Cer 18:1;O2/20:1

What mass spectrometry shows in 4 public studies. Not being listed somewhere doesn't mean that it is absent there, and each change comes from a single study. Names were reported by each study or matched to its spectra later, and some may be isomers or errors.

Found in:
blood (Homo sapiens) [1 study]
blood plasma (Homo sapiens) [1 study]
EO771 cells (Mus musculus) [1 study]
brain (Mus musculus) [1 study]
blubber (Tursiops truncatus) [1 study]

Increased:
mouse EO771 breast cancer cells; palmitoleic acid (5 µM, 2 days) vs DMSO: 3.6× (n=3)